**Negative-mode metabolites in skin of the green morph of the Asian vine snake (Ahaetulla prasina)**

The Asian vine snake occurs in several colour morphs within one population, green being the most common. Pieces of fresh skin from wild-caught green snakes collected in Yunnan, China, were extracted in cold methanol and profiled by untargeted reverse-phase liquid chromatography–mass spectrometry in negative ion mode. Snake skin colour comes from layered pigment cells: yellow pterin- and carotenoid-bearing xanthophores, reflective guanine-platelet iridophores, and melanin-bearing melanophores.

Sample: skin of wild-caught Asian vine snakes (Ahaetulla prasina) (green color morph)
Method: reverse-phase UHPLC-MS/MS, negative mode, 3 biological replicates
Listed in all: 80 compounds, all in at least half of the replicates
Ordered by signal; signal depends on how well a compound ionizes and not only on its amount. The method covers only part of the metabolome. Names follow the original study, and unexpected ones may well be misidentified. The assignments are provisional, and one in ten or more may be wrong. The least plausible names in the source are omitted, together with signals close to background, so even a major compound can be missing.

Arachidonic acid; Lactic acid; Taurine; Phosphate; Docosahexaenoic acid; Dihomo-gamma-linolenic acid; Adrenic acid; Docosapentaenoic acid; EPA; Lauric acid; Malic acid; Gluconic acid; beta-Alanine; 2-Hydroxyglutaric acid; N-Acetylneuraminic acid; Mannose 6-phosphate; LPE 18:1; LPE 18:2; Xanthine; Aspartic acid; LPE 20:4; Glycerol 3-phosphate; Capric acid.
Glutamine; 2-Oxoglutaric acid; Caprylic acid; Citric acid; Proline; Guanosine; LPA 18:1; Pyrophosphate; Ribulose 5-phosphate; Uric acid; Uridine; Pyruvic acid; LPA 18:2; LPA 18:0; Lysine; LPC 16:0; 6-Phosphogluconic acid; Sedoheptulose 7-phosphate; 2-Oxobutanoic acid; LPS 18:0; 3-Hydroxy-3-methylglutaric acid; Methionine; Phosphoenolpyruvic acid.
Gly-Pro; Urocanic acid; LPE 22:6; Carnosine; FA 24:1; Cholesterol sulfate; 4-Hydroxyphenyllactic acid; FA 20:2; PS 18:0_18:2; 3-Hydroxybutyric acid; Citrulline; IMP; PE 16:0_20:4; PS 18:0_18:1; Ornithine; LPC 18:2; Cytidine; Glycerophosphocholine; UDP-N-acetylglucosamine; Thiamine pyrophosphate; Ala-Lys; PS 18:0_20:4; Adenosine.
AMP; Phosphocreatine; LPI 20:4; UDP-galactose; cis-Aconitic acid; ADP; Riboflavin; UDP; UTP; NAD+; FAD.

Free polyunsaturated fatty acids lead the list, with arachidonic acid well ahead of docosahexaenoic, dihomo-gamma-linolenic, adrenic and docosapentaenoic acids. Negative ionization favours acidic compounds that readily lose a proton, which helps explain why these fatty acids, along with lactic acid, taurine and phosphate, rank so high. Whole skin includes dermis and blood vessels, so not every compound comes from the epidermis or the pigment cells.